**Metabolites detected in human feces by negative-mode LC-MS, people living with HIV and healthy adults**

Stool was collected from healthy adults and from people living with HIV on antiretroviral therapy, including immune responders and non-responders, and analysed by untargeted reverse-phase LC-MS in negative ion mode. Feces contain a mixture of undigested diet, host secretions such as bile, and products of gut bacterial metabolism. The list pools all participants and gives only the names of identified compounds.

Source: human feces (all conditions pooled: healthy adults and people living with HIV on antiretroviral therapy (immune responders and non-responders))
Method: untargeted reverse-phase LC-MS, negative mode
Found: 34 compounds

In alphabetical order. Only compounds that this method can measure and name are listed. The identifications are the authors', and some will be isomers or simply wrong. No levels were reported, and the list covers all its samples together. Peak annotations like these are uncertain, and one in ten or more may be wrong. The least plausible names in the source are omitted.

3-Hydroxybutyric acid
3-Methylxanthine
9,10-DiHOME
Adenine
Allantoin
alpha-Linolenic acid
Arabitol
Arachidic acid
Aspartic acid
Chenodeoxycholic acid
Efavirenz
Fucose
Guanine
Indole-3-carboxaldehyde
Indole-3-carboxylic acid
Kynurenic acid
Lithocholic acid
Mannose
Methionine
Myristic acid
N-Acetylglucosamine
Nicotinamide
Ornithine
Pantothenic acid
Phenyllactic acid
Protoporphyrin IX
Quinic acid
Serine
Succinic acid
Uridine
Vanillic acid
Xanthine
Xanthosine
Xylose

Primary and secondary bile acids, chenodeoxycholic and lithocholic acid, appear alongside tryptophan metabolites such as indole-3-carboxaldehyde and kynurenic acid, which are typical of bacterial and host metabolism in the gut. Efavirenz is an antiretroviral drug and reflects treatment of the HIV-positive participants, not endogenous metabolism. Plant-derived compounds such as quinic and vanillic acid most likely come from the diet.